== Methionine supplementation of bovine mammary epithelial cells deprived of essential amino acids ==

Primary bovine mammary epithelial cells were serum-starved overnight and then cultured for 6 hours in DMEM-F12 lacking all essential amino acids, either alone or with methionine restored to 0.12 mM. Methionine is the sulfur-containing essential amino acid that starts protein synthesis and feeds the methyl-donor cycle. Intracellular amino acids were measured by targeted LC-MS/MS.

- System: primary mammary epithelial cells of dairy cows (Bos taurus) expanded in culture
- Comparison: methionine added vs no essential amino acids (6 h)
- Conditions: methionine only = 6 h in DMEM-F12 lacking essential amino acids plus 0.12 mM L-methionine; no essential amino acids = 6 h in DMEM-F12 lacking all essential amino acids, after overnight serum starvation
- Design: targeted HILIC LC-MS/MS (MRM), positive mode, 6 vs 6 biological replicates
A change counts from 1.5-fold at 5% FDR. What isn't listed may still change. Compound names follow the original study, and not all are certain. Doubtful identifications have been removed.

Of 20 compounds compared, 1 was higher and none lower in “methionine only” than in “no essential amino acids”.

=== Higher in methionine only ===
{"name": "Methionine", "factor": "2.8x", "replicates_agreeing": "6/6"}

Methionine rises clearly in supplemented cells. The six replicates per group are culture wells of one expanded primary cell population, not cells from six separate cows.